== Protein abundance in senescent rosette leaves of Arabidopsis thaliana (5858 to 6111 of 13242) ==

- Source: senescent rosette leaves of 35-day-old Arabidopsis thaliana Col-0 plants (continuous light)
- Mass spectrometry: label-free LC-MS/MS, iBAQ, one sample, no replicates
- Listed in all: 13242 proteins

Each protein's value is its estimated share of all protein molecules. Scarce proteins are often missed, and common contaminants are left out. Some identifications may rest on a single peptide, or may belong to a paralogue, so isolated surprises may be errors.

At1g74280 (Alpha/beta-Hydrolases superfamily protein) [AT1G74280]: 7.7 ppm; At5g17160 (Aspartic/glutamic acid-rich protein) [AT5G17160]: 7.7 ppm; At3g25940 (DNA-directed RNA polymerase subunit) [AT3G25940]: 7.7 ppm; SRF6 (Protein STRUBBELIG-RECEPTOR FAMILY 6) [Q9C8M9]: 7.7 ppm; At4g25660 (At4g25660) [AT4G25660]: 7.6 ppm; At4g13500 (At4g13500) [AT4G13500]: 7.6 ppm; AT1G24560: 7.6 ppm; RUS1 (Protein root UVB sensitive 1, chloroplastic) [Q7X6P3]: 7.6 ppm; CALS2 (Callose synthase 2) [Q9SL03]: 7.6 ppm; At3g44020 (Uncharacterized protein) [AT3G44020]: 7.6 ppm; At2g05790 (glucan endo-1,3-beta-D-glucosidase) [AT2G05790]: 7.6 ppm; PCMP-E6 (Pentatricopeptide repeat-containing protein At4g22760) [P0C8Q5]: 7.6 ppm; TIC22L (Protein TIC 22-like, chloroplastic) [F4J469]: 7.6 ppm; At4g30600 (AT4g30600/F17I23_60) [AT4G30600]: 7.6 ppm; ENDO5 (Endonuclease 5) [F4JJL3]: 7.6 ppm; AT4G30720: 7.6 ppm; At5g64160 ((thale cress) hypothetical protein) [AT5G64160]: 7.6 ppm; MUB1 (Membrane-anchored ubiquitin-fold protein 1) [Q9MAB9]: 7.6 ppm; TIF4A-3 (Eukaryotic initiation factor 4A-3) [Q9CAI7]: 7.6 ppm; At1g20540 (Transducin/WD40 repeat-like superfamily protein) [AT1G20540]: 7.6 ppm; VPS15 (Serine/threonine-protein kinase VPS15) [Q9M0E5]: 7.6 ppm; At3g52640/At3g52650 (Nicastrin) [Q8GUM5]: 7.6 ppm; SSP5 [AT5G11860]: 7.6 ppm; At1g69680 ((thale cress) hypothetical protein) [AT1G69680]: 7.6 ppm; At1g11090 ((thale cress) hypothetical protein) [AT1G11090]: 7.6 ppm.
LSG1-1 (GTPase LSG1-1) [Q9SHS8]: 7.6 ppm; XI-E (Myosin-11) [F4HWY6]: 7.6 ppm; GAE6 (UDP-glucuronate 4-epimerase 6) [Q9LIS3]: 7.6 ppm; At1g80940 (F23A5.30 protein) [AT1G80940]: 7.6 ppm; AMC9 (Metacaspase-9) [Q9FYE1]: 7.6 ppm; DES1 (Bifunctional cystathionine gamma-lyase/cysteine synthase) [F4K5T2]: 7.6 ppm; XEG113 (Arabinosyltransferase XEG113) [Q8VXZ5]: 7.6 ppm; At1g77540 (Acetyltransferase At1g77540) [Q9CAQ2]: 7.6 ppm; At3g54570 ((thale cress) hypothetical protein) [AT3G54570]: 7.6 ppm; TL20.3 (Thylakoid lumenal protein TL20.3, chloroplastic) [Q8H1Q1]: 7.6 ppm; REIL2 (Cytoplasmic 60S subunit biogenesis factor REI1 homolog 2) [Q9ZQ18]: 7.6 ppm; XTH23 (Probable xyloglucan endotransglucosylase/hydrolase protein 23) [Q38910]: 7.5 ppm; B3GALT12 (Probable beta-1,3-galactosyltransferase 12) [Q66GS2]: 7.5 ppm; GATA25 (GATA transcription factor 25) [Q9LRH6]: 7.5 ppm; AHP5 (Histidine-containing phosphotransfer protein 5) [Q8L9T7]: 7.5 ppm; NUP214 (Nuclear pore complex protein NUP214) [F4I1T7]: 7.5 ppm; PAP7 (Purple acid phosphatase 7) [Q8S341]: 7.5 ppm; AL6 (PHD finger protein ALFIN-LIKE 6) [Q8S8M9]: 7.5 ppm; MSI5 (WD-40 repeat-containing protein MSI5) [Q9SU78]: 7.5 ppm; DTX40 (Protein DETOXIFICATION 40) [Q9LVD9]: 7.5 ppm; EXPA13 (Expansin-A13) [Q9M9P0]: 7.5 ppm; At1g71430 (Uncharacterized protein) [AT1G71430]: 7.5 ppm; MOT2 (Molybdate transporter 2) [Q0WP36]: 7.5 ppm; SWAP1 (SUPPRESSOR-OF-WHITE-APRICOT/SURP RNA-binding domain containing protein 1) [O49570]: 7.5 ppm; At1g48460 (Uncharacterized protein) [AT1G48460]: 7.5 ppm.
ASK5 (Shaggy-related protein kinase epsilon) [Q8VZD5]: 7.5 ppm; At5g64820 (Transmembrane protein) [AT5G64820]: 7.5 ppm; SYP32 (Syntaxin-32) [Q9LK09]: 7.5 ppm; ELP5 (Elongator complex protein 5) [F4IQJ2]: 7.5 ppm; SUN2 (SUN domain-containing protein 2) [Q9SG79]: 7.5 ppm; At1g12760 (E3 ubiquitin-protein ligase At1g12760) [Q9LN71]: 7.5 ppm; At1g18180 (3-oxo-5-alpha-steroid 4-dehydrogenase (DUF1295)) [AT1G18180]: 7.5 ppm; STY46 (Serine/threonine-protein kinase STY46) [F4JTP5]: 7.5 ppm; RALF23 (Rapid alkalinization factor 23) [Q9LUS7]: 7.5 ppm; ABCI11 (ABC transporter I family member 11, chloroplastic) [Q8LEF6]: 7.5 ppm; MRF2 (MA3 DOMAIN-CONTAINING TRANSLATION REGULATORY FACTOR 2) [O80548]: 7.5 ppm; DET2 (Steroid 5-alpha-reductase DET2) [Q38944]: 7.5 ppm; SKIP1 (F-box protein SKIP1) [Q9FDX1]: 7.4 ppm; HSCB (Iron-sulfur cluster co-chaperone protein HscB homolog) [Q8L7K4]: 7.4 ppm; RUG3 (RCC1 domain-containing protein RUG3, mitochondrial) [Q9FJG9]: 7.4 ppm; At5g22040 (At5g22040) [AT5G22040]: 7.4 ppm; At1g23960 (UPF0725 protein At1g23960) [Q8RXM6]: 7.4 ppm; AT5G48650: 7.4 ppm; MPK2 (Mitogen-activated protein kinase 2) [Q39022]: 7.4 ppm; At2g20060 (Large ribosomal subunit protein uL4m) [AT2G20060]: 7.4 ppm; At3g13224 (Uncharacterized protein At3g13224) [AT3G13224]: 7.4 ppm; At1g77700 (Pathogenesis-related thaumatin superfamily protein) [AT1G77700]: 7.4 ppm; ATG18B (Autophagy-related protein 18b) [Q8H1Q8]: 7.4 ppm; FKBP53 (Peptidyl-prolyl cis-trans isomerase FKBP53) [Q93ZG9]: 7.4 ppm; At4g06744 (Uncharacterized protein At4g06744) [Q8W3M4]: 7.4 ppm.
At3g13160 (Small ribosomal subunit protein mS79 (rPPR3b)) [Q9LK57]: 7.4 ppm; At4g27900 (CCT motif family protein) [AT4G27900]: 7.4 ppm; CHLH (Magnesium-chelatase subunit ChlH, chloroplastic) [Q9FNB0]: 7.4 ppm; At4g31930 (Mitochondrial glycoprotein family protein) [AT4G31930]: 7.4 ppm; ABCB26 (ABC transporter B family member 26, chloroplastic) [Q8RY46]: 7.4 ppm; At2g41900 (Zinc finger CCCH domain-containing protein 30) [P93755]: 7.4 ppm; At5g07860 (HXXXD-type acyl-transferase family protein) [AT5G07860]: 7.4 ppm; At4g28100 (Uncharacterized GPI-anchored protein At4g28100) [Q9SUC9]: 7.4 ppm; APX5 (L-ascorbate peroxidase 5, peroxisomal) [Q7XZP5]: 7.4 ppm; PAM16L2 (Mitochondrial import inner membrane translocase subunit PAM16 like 2) [Q93VV9]: 7.4 ppm; At3g07030 (Alba DNA/RNA-binding protein) [AT3G07030]: 7.4 ppm; AT3G54200: 7.4 ppm; At1g17350 (Probable complex I intermediate-associated protein 30) [Q9LQI7]: 7.4 ppm; At4g08960 (Serine/threonine-protein phosphatase 2A activator) [AT4G08960]: 7.4 ppm; At1g06900 (Nardilysin-like) [F4HNU6]: 7.3 ppm; UGT73C3 (UDP-glycosyltransferase 73C3) [Q9ZQ96]: 7.3 ppm; CYP711A1 (Cytochrome P450 711A1) [B9DFU2]: 7.3 ppm; NPC1 (Non-specific phospholipase C1) [Q8L7Y9]: 7.3 ppm; SSL1 (Protein STRICTOSIDINE SYNTHASE-LIKE 1) [F4IJZ6]: 7.3 ppm; SNX2B (Sorting nexin 2B) [B9DFS6]: 7.3 ppm; NOB1 (RNA-binding NOB1-like protein) [Q9FLL1]: 7.3 ppm; URT1 (UTP:RNA uridylyltransferase 1) [O64642]: 7.3 ppm; PCMP-E80 (Pentatricopeptide repeat-containing protein At3g28660) [Q9LJI9]: 7.3 ppm; APG3 (Peptide chain release factor APG3, chloroplastic) [Q8RX79]: 7.3 ppm; NRAMP3 (Metal transporter Nramp3) [Q9SNV9]: 7.3 ppm.
FLA4 (Fasciclin-like arabinogalactan protein 4) [Q9SNC3]: 7.3 ppm; AT4G10860: 7.3 ppm; At4g11060 (Single-stranded DNA-binding protein, mitochondrial) [Q84J78]: 7.3 ppm; CHR12 (Probable ATP-dependent DNA helicase CHR12) [F4J9M5]: 7.3 ppm; NAGS1 (Probable amino-acid acetyltransferase NAGS1, chloroplastic) [Q84JF4]: 7.3 ppm; HEMA2 (Glutamyl-tRNA reductase 2, chloroplastic) [P49294]: 7.3 ppm; At4g16770 (AT4G16770 protein) [AT4G16770]: 7.3 ppm; At3g50370 (Uncharacterized protein) [AT3G50370]: 7.3 ppm; At1g34200 (At1g34200/F23M19.12) [AT1G34200]: 7.3 ppm; At5g56380 (FBD-associated F-box protein At5g56380) [Q9FM93]: 7.3 ppm; UGT85A5 (UDP-glycosyltransferase 85A5) [Q9LMF0]: 7.3 ppm; At3g55605 (At3g55605) [AT3G55605]: 7.3 ppm; At2g24860 (At2g24860/F27C12.22) [AT2G24860]: 7.3 ppm; At4g17560 (Large ribosomal subunit protein bL19cz) [Q8W463]: 7.3 ppm; MENG (2-phytyl-1,4-beta-naphthoquinone methyltransferase, chloroplastic) [Q3ED65]: 7.3 ppm; ENODL13 (Early nodulin-like protein 13) [Q8LC95]: 7.2 ppm; LSM5 (Sm-like protein LSM5) [Q9FKB0]: 7.2 ppm; UGT73B3 (UDP-glycosyltransferase 73B3) [Q8W491]: 7.2 ppm; DRT111 (DNA-damage-repair/toleration protein 111) [P42698]: 7.2 ppm; At1g27385 (Uncharacterized protein At1g27385) [AT1G27385]: 7.2 ppm; At1g01920 (SET domain-containing protein) [AT1G01920]: 7.2 ppm; NTH2 (Endonuclease III homolog 2, chloroplastic) [B9DFZ0]: 7.2 ppm; At3g08947 (ARM repeat superfamily protein) [AT3G08947]: 7.2 ppm; At3g10840 (Alpha/beta-Hydrolases superfamily protein) [AT3G10840]: 7.2 ppm; AT1G25260: 7.2 ppm.
At1g12800 (Uncharacterized protein At1g12800) [AT1G12800]: 7.2 ppm; At3g16230 (AT3G16230 protein) [AT3G16230]: 7.2 ppm; At1g48200 (At1g48200) [AT1G48200]: 7.2 ppm; COG1 (Conserved oligomeric Golgi complex subunit 1) [Q9FFF3]: 7.2 ppm; CRR41 (Protein CHLORORESPIRATORY REDUCTION 41, chloroplastic) [Q9C685]: 7.2 ppm; SEC (Probable UDP-N-acetylglucosamine--peptide N-acetylglucosaminyltransferase SEC) [Q9M8Y0]: 7.2 ppm; RNL (tRNA ligase 1) [Q0WL81]: 7.2 ppm; At5g19850 (AB hydrolase-1 domain-containing protein) [AT5G19850]: 7.2 ppm; GNAT7 (GCN5-related N-acetyltransferase 7, chloroplastic) [Q94AC8]: 7.2 ppm; WRKY20 (Probable WRKY transcription factor 20) [Q93WV0]: 7.2 ppm; BRN1 (RNA-binding protein BRN1) [Q8LFS6]: 7.2 ppm; PRA1E (PRA1 family protein E) [Q9FRR1]: 7.2 ppm; At3g02650 (Small ribosomal subunit protein mS80 (rPPR6)) [P0C896]: 7.2 ppm; At1g21390 ((thale cress) hypothetical protein) [AT1G21390]: 7.2 ppm; SEU (Transcriptional corepressor SEUSS) [Q8W234]: 7.2 ppm; ARO2 [AT5G66200]: 7.2 ppm; At2g39500 (Transmembrane protein) [AT2G39500]: 7.1 ppm; At2g16790 (Gluconokinase) [Q9SLE0]: 7.1 ppm; At2g12550 (Uncharacterized protein At2g12550) [AT2G12550]: 7.1 ppm; At1g15230 (Uncharacterized protein) [AT1G15230]: 7.1 ppm; At5g04600 ((thale cress) hypothetical protein) [AT5G04600]: 7.1 ppm; LSH6 (Protein LIGHT-DEPENDENT SHORT HYPOCOTYLS 6) [Q9LMK2]: 7.1 ppm; At3g12640 (RNA binding (RRM/RBD/RNP motifs) family protein) [AT3G12640]: 7.1 ppm; VPS34 (Phosphatidylinositol 3-kinase VPS34) [P42339]: 7.1 ppm; UGT74F1 (Flavonol 7-O-beta-glucosyltransferase UGT74F1) [O22820]: 7.1 ppm.
At2g23200 (Probable receptor-like protein kinase At2g23200) [O22187]: 7.1 ppm; CKL3 (Casein kinase 1-like protein 3) [Q93Z18]: 7.1 ppm; At2g02770 (4'-phosphopantetheinyl transferase domain protein) [AT2G02770]: 7.1 ppm; DRM1 (Dormancy-associated protein 1) [B9DGG8]: 7.1 ppm; At2g14880 (DM2 domain-containing protein) [AT2G14880]: 7.1 ppm; IRX12 (Laccase-4) [O80434]: 7.1 ppm; At2g18245 (Alpha/beta-Hydrolases superfamily protein) [AT2G18245]: 7.1 ppm; 5FCL (5-formyltetrahydrofolate cyclo-ligase, mitochondrial) [Q8L539]: 7.1 ppm; UPF2 (Regulator of nonsense transcripts UPF2) [F4IUX6]: 7.1 ppm; STIPL1 (Septin and tuftelin-interacting protein 1 homolog 1) [Q9SHG6]: 7.1 ppm; At4g23330 (BLOC-1-related complex subunit 6 C-terminal helix domain-containing protein) [AT4G23330]: 7.1 ppm; DIR14 (Dirigent protein 14) [Q9T019]: 7.1 ppm; EXPA15 (Expansin-A15) [O80622]: 7.1 ppm; RPA2A (Replication protein A 32 kDa subunit A) [Q9ZQ19]: 7.1 ppm; GTE9 (Transcription factor GTE9) [Q93YS6]: 7.1 ppm; AGD3 (ADP-ribosylation factor GTPase-activating protein AGD3) [Q5W7F2]: 7.1 ppm; PIS1 (CDP-diacylglycerol--inositol 3-phosphatidyltransferase 1) [Q8LBA6]: 7.1 ppm; At3g46280 (Uncharacterized protein At3g46280) [AT3G46280]: 7.1 ppm; UBP5 (Ubiquitin carboxyl-terminal hydrolase 5) [O22207]: 7.1 ppm; At3g58180 (Deoxyhypusine hydroxylase) [Q94JW0]: 7.1 ppm; TOR1 (Microtubule-associated protein TORTIFOLIA1) [Q9T041]: 7.1 ppm; MBS2 (Protein METHYLENE BLUE SENSITIVITY 2) [Q9FFD8]: 7.1 ppm; RPL13AD (Large ribosomal subunit protein uL13w) [Q9FKC0]: 7.1 ppm; At4g15930 (Dynein light chain) [AT4G15930]: 7.1 ppm; At1g65560 (Zinc-binding dehydrogenase family protein) [AT1G65560]: 7.1 ppm.
At2g42230 (TBCC domain-containing protein 1) [AT2G42230]: 7 ppm; NIP5-1 (Probable aquaporin NIP5-1) [Q9SV84]: 7 ppm; ALF4 (Aberrant root formation protein 4) [Q84VX3]: 7 ppm; SYN4 (Sister chromatid cohesion 1 protein 4) [Q8W1Y0]: 7 ppm; At1g30730 (Berberine bridge enzyme-like 11) [Q9SA88]: 7 ppm; At1g51730 (Ubiquitin-conjugating enzyme family protein) [AT1G51730]: 7 ppm; HMT3 (Homocysteine S-methyltransferase 3) [Q8LAX0]: 7 ppm; FKBP65 (Peptidyl-prolyl cis-trans isomerase FKBP65) [Q9FJL3]: 7 ppm; RGLG3 (E3 ubiquitin-protein ligase RGLG3) [Q8RX26]: 7 ppm; RLP26 (Receptor like protein 26) [O49328]: 7 ppm; ABI1 (Protein phosphatase 2C 56) [P49597]: 7 ppm; rpoC2 (DNA-directed RNA polymerase subunit beta'') [P56764]: 7 ppm; DTX35 (Protein DETOXIFICATION 35) [F4JTB3]: 7 ppm; At1g33470 (RNA-binding (RRM/RBD/RNP motifs) family protein) [AT1G33470]: 7 ppm; NAKR1 (Protein SODIUM POTASSIUM ROOT DEFECTIVE 1) [Q8LDS4]: 7 ppm; JMJ21 (Lysine-specific demethylase JMJ21) [Q9M9E8]: 7 ppm; PAM71 (Protein PAM71, chloroplastic) [Q94AX5]: 7 ppm; At1g62730 (At1g62730) [AT1G62730]: 7 ppm; At1g19240 (T29M8.11) [AT1G19240]: 7 ppm; ATHB-6 (Homeobox-leucine zipper protein ATHB-6) [P46668]: 7 ppm; At3g07660 (Flocculation protein (DUF1296)) [AT3G07660]: 7 ppm; GATA28 (GATA transcription factor 28) [Q8H1G0]: 7 ppm; At1g23600 (Expressed protein) [AT1G23600]: 7 ppm; CNX2 (GTP 3',8-cyclase, mitochondrial) [Q39055]: 7 ppm; At4g30845 ((thale cress) hypothetical protein) [AT4G30845]: 7 ppm.
RRC1 (Protein RRC1) [Q9C5J3]: 7 ppm; RABA2D (Ras-related protein RABA2d) [Q9FIF9]: 7 ppm; RRP41 (Exosome complex component RRP41 homolog) [Q9SP08]: 7 ppm; MON1 (Vacuolar fusion protein MON1 homolog) [Q9SKN1]: 7 ppm; ASG2 (Protein ALTERED SEED GERMINATION 2) [Q94BQ3]: 7 ppm; ICME (Isoprenylcysteine alpha-carbonyl methylesterase ICME) [Q94AS5]: 7 ppm; At5g64030 (Probable methyltransferase PMT26) [Q8L7V3]: 7 ppm; GAUT9 (Probable galacturonosyltransferase 9) [Q9FWA4]: 7 ppm; ESP3 (Pre-mRNA-splicing factor ATP-dependent RNA helicase DEAH1) [Q8VY00]: 7 ppm; 4CLL9 (4-coumarate--CoA ligase-like 9) [Q84P23]: 7 ppm; NAC019 (NAC domain-containing protein 19) [Q9C932]: 7 ppm; SCC3 (Sister-chromatid cohesion protein 3) [O82265]: 7 ppm; UKL4 (Uridine kinase-like protein 4) [O65583]: 6.9 ppm; BAC2 (Mitochondrial arginine transporter BAC2) [Q9CA93]: 6.9 ppm; PSAH2 (Photosystem I reaction center subunit VI-2, chloroplastic) [Q9SUI6]: 6.9 ppm; At4g25770 ((thale cress) hypothetical protein) [AT4G25770]: 6.9 ppm; AT2G34510: 6.9 ppm; At5g44860 ((thale cress) hypothetical protein) [AT5G44860]: 6.9 ppm; At1g12570 (At1g12570) [AT1G12570]: 6.9 ppm; At4g15955 (Alpha/beta-Hydrolases superfamily protein) [AT4G15955]: 6.9 ppm; PSA3 (Photosystem I assembly factor PSA3, chloroplastic) [Q9M3C6]: 6.9 ppm; At1g50920 (Nucleolar GTP-binding protein 1) [Q9C6I8]: 6.9 ppm; At3g09540 (Pectate lyase) [AT3G09540]: 6.9 ppm; At5g18130 ((thale cress) hypothetical protein) [AT5G18130]: 6.9 ppm; At3g07170 (AT3G07170 protein) [AT3G07170]: 6.9 ppm.
At4g27980 (Trichohyalin-like protein (DUF3444)) [AT4G27980]: 6.9 ppm; NFD5 (Small ribosomal subunit protein mS77 (rPPR2)) [Q8LEZ4]: 6.9 ppm; At2g30710 (Expressed protein) [AT2G30710]: 6.9 ppm; RBP47A (Polyadenylate-binding protein RBP47A) [F4I3B3]: 6.9 ppm; FDH (3-ketoacyl-CoA synthase 10) [Q570B4]: 6.9 ppm; At1g75800 (At1g75800/T4O12_2) [AT1G75800]: 6.9 ppm; At4g37660 (AT4g37660/F19F18_150) [AT4G37660]: 6.9 ppm; UGT76C5 (UDP-glycosyltransferase 76C5) [Q9FI97]: 6.9 ppm; PTAC10 (Protein PLASTID TRANSCRIPTIONALLY ACTIVE 10) [F4JF21]: 6.9 ppm; At2g15240 (At2g15240/F15A23.2) [AT2G15240]: 6.9 ppm; At4g18372 (Small nuclear ribonucleoprotein family protein) [AT4G18372]: 6.9 ppm; APK2 (Adenylyl-sulfate kinase 2, chloroplastic) [O49196]: 6.9 ppm; UEV1A (Ubiquitin-conjugating enzyme E2 variant 1A) [Q93YP0]: 6.9 ppm; At1g56140 (Probable LRR receptor-like serine/threonine-protein kinase At1g56140) [C0LGH3]: 6.9 ppm; CIPK26 (CBL-interacting serine/threonine-protein kinase 26) [Q84VQ3]: 6.9 ppm; BI-1 (Bax inhibitor 1) [Q9LD45]: 6.9 ppm; At1g62630 (Probable disease resistance protein At1g62630) [Q9SI85]: 6.9 ppm; At5g05510 ((thale cress) hypothetical protein) [AT5G05510]: 6.9 ppm; SD18 (Receptor-like serine/threonine-protein kinase SD1-8) [O81905]: 6.8 ppm; DYW7 (Pentatricopeptide repeat-containing protein At1g19720) [Q9FXH1]: 6.8 ppm; RPS2D (Small ribosomal subunit protein uS5w) [Q9SCM3]: 6.8 ppm; AGD2 (Probable aldo-keto reductase 2) [Q84M96]: 6.8 ppm; EML1 (Protein EMSY-LIKE 1) [Q9C7C4]: 6.8 ppm; MED27 (Mediator of RNA polymerase II transcription subunit 27) [Q8RWM3]: 6.8 ppm; RPL24A (Large ribosomal subunit protein eL24z) [Q42347]: 6.8 ppm.
B3GALT7 (Beta-1,3-galactosyltransferase 7) [Q6NQB7]: 6.8 ppm; MOS2 (Protein MOS2) [Q9C801]: 6.8 ppm; FHY3 (Protein FAR-RED ELONGATED HYPOCOTYL 3) [Q9LIE5]: 6.8 ppm; WLIN2A (LIM domain-containing protein WLIM2a) [O04193]: 6.8 ppm.